Pro-Val

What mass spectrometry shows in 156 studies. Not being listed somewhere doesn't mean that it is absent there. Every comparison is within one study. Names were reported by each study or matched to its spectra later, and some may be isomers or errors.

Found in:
feces (Mus musculus) — 22 studies
feces (Homo sapiens) — 11 studies
cecal contents (Mus musculus) — 4 studies
liver (Mus musculus) — 4 studies
blood serum (Rattus norvegicus) — 4 studies
colon contents (Mus musculus) — 3 studies
cultured cells (Staphylococcus aureus) — 3 studies
leaf (Arabidopsis thaliana) — 2 studies
rumen fluid (Capra hircus) — 2 studies
cultured cells (Escherichia coli) — 2 studies
intestinal contents (Larimichthys crocea) — 2 studies
colon (Mus musculus) — 2 studies
longissimus dorsi muscle (Ovis aries) — 2 studies
intestinal contents (Acrossocheilus fasciatus) — 1 study
feces (Andrias davidianus) — 1 study
whole body (Anopheles coluzzii with Plasmodium falciparum) — 1 study
brain (Apis mellifera) — 1 study
hindgut (Apis mellifera) — 1 study
hemolymph (Apis mellifera) — 1 study
leaf (Arabidopsis thaliana with Botrytis cinerea) — 1 study
whole plant (Arabidopsis thaliana) — 1 study
leaf (Arabidopsis thaliana with Pseudomonas syringae) — 1 study
polyp (Aurelia coerulea) — 1 study
polyp (Aurelia coerulea with Bacillus paramycoides) — 1 study
fruiting body (Auricularia heimuer) — 1 study
cultured cells (Bacillus siamensis) — 1 study
jejunal contents (Bos taurus) — 1 study
rumen fluid (Bos taurus) — 1 study
skeletal muscle (Capra hircus) — 1 study
antler tip mesenchyme (Cervus nippon) — 1 study
seed (Chenopodium formosanum) — 1 study
seed (Chenopodium quinoa) — 1 study
leaf (Chimonobambusa quadrangularis) — 1 study
sperm (Crassostrea gigas) — 1 study
oocytes (Crassostrea gigas) — 1 study
hindgut (Cyprinus carpio) — 1 study
hindgut (Cyprinus carpio with Aeromonas hydrophila) — 1 study
intestinal contents (Cyprinus carpio) — 1 study
larva (Danio rerio) — 1 study
mycelium (Diaporthe nobilis with Bacillus velezensis) — 1 study
head (Drosophila melanogaster) — 1 study
gut (Eisenia fetida) — 1 study
biofilm (Enterococcus faecalis) — 1 study
epidermis (Epinephelus fuscoguttatus x Epinephelus lanceolatus) — 1 study
cecal contents (Gallus gallus) — 1 study
cecum (Gallus gallus) — 1 study
liver (Gallus gallus) — 1 study
cultured cells (Hannaella zeae) — 1 study
HONE-1 cells (Homo sapiens) — 1 study
HL-60 cells (Homo sapiens) — 1 study
colorectal tumor (Homo sapiens) — 1 study
vagina (Homo sapiens) — 1 study
HCT116 cells (Homo sapiens) — 1 study
HK-2 cells (Homo sapiens) — 1 study
urine (Homo sapiens) — 1 study
stomach (Homo sapiens) — 1 study
diabetic foot ulcer (Homo sapiens with Staphylococcus aureus) — 1 study
breast milk (Homo sapiens) — 1 study
blood serum (Homo sapiens) — 1 study
A549 cells (Homo sapiens) — 1 study
A549 cells (Homo sapiens with Alphainfluenzavirus influenzae) — 1 study
saliva (Homo sapiens) — 1 study
colorectum (Homo sapiens) — 1 study
cultured cells (Klebsiella pneumoniae) — 1 study
cultured cells (Komagataella phaffii) — 1 study
hepatopancreas (Macrobrachium rosenbergii) — 1 study
cultured cells (Microcystis aeruginosa) — 1 study
intestinal contents (Micropterus salmoides) — 1 study
feces (Mus musculus with Romboutsia ilealis) — 1 study
sperm (Mus musculus) — 1 study
heart left ventricle (Mus musculus) — 1 study
feces (Mus musculus with Rhizopus microsporus) — 1 study
intestine (Mus musculus) — 1 study
gastrocnemius muscle (Mus musculus) — 1 study
brain (Mus musculus) — 1 study
subcutaneous adipose tissue (Mus musculus) — 1 study
gut contents (Mus musculus) — 1 study
intestinal contents (Mus musculus) — 1 study
intestinal contents (Mus musculus with Escherichia coli) — 1 study
stomach (Mus musculus) — 1 study
NIH-3T3 cells (Mus musculus) — 1 study
heart (Mus musculus) — 1 study
bone marrow-derived macrophages (Mus musculus) — 1 study
colonic contents (Ovis aries) — 1 study
feces (Ovis aries) — 1 study
mycelium (Penicillium italicum) — 1 study
hemolymph (Plagiodera versicolora) — 1 study
cultured cells (Pseudomonas protegens) — 1 study
blood plasma (Rattus norvegicus) — 1 study
colon (Rattus norvegicus) — 1 study
liver (Rattus norvegicus) — 1 study
feces (Rattus norvegicus) — 1 study
feces (Rhinolophus ferrumequinum) — 1 study
cultured cells (Salmonella enterica) — 1 study
liver (Silurus meridionalis) — 1 study
fruit (Solanum lycopersicum) — 1 study
cultured cells (Streptomyces clavuligerus) — 1 study
blood serum (Sus scrofa) — 1 study
feces (Sus scrofa) — 1 study
blood plasma (Sus scrofa) — 1 study
colon contents (Sus scrofa) — 1 study
longissimus dorsi muscle (Sus scrofa) — 1 study
cultured cells (Trichosporon asahii) — 1 study
cane (Vitis vinifera) — 1 study
fermented mung bean sour liquid (microbial community with Vigna radiata) — 1 study
pasture forage (microbial community) — 1 study
forest soil (microbial community) — 1 study
facial skin (microbial community with Mus musculus) — 1 study

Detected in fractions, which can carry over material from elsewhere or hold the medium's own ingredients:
cultured cells, culture medium (Saccharomyces cerevisiae) — 2 studies
cultured cells, culture medium (Akkermansia muciniphila) — 1 study
cell suspension culture, soluble fraction (Arabidopsis thaliana) — 1 study
cultured cells, culture medium (Enterococcus faecium) — 1 study
root, root exudates (Glycine max) — 1 study
cultured cells, culture medium (Lacticaseibacillus rhamnosus) — 1 study
cultured cells, culture medium (Myxococcus xanthus) — 1 study
cultured cells, culture medium (Rhizopus microsporus) — 1 study
cultured cells, culture medium (Saccharomyces cerevisiae with Weissella confusa) — 1 study
cultured cells, extracellular vesicles (Shewanella oneidensis) — 1 study
cultured cells, culture medium (Weissella confusa) — 1 study
synthetic bacterial community culture, culture medium (microbial community) — 1 study

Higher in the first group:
citZ deletion vs none, both in citB transposon mutant — Staphylococcus aureus Newman cells grown 12 h in TSB — 1.9× (n=6)
ccpE deletion vs none, both in citB transposon mutant — Staphylococcus aureus Newman cells grown 12 h in TSB — 1.7× (n=6)
fluconazole-resistant vs fluconazole-sensitive strain, both untreated — Trichosporon asahii yeast cells cultured in YPD medium — 1.6× (n=6)
sarafloxacin-resistant vs susceptible strain evolved from the same parent — Salmonella enterica serovar Typhimurium CICC21484 cells grown in LB to exponential phase — 2.5× (n=6)
high-fat diet vs control diet — feces of mice — 2.3× (n=3)
12 h vs 1 h of fermentation — mung bean sour liquid, a traditionally fermented food — 1.9× (n=6)
24 h vs 1 h of fermentation — mung bean sour liquid, a traditionally fermented food — 2.8× (n=6)

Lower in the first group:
β-eudesmol (0.5x MIC, 2 h) vs DMSO vehicle — Staphylococcus aureus ATCC 13565 cells grown in tryptic soy broth to mid-exponential phase — 2.2× (n=3)
algU mutant vs wild type, both under 400 mM NaCl hyperosmotic stress — Pseudomonas protegens cells grown in NB medium with 400 mM NaCl to early log phase — 2× (n=6)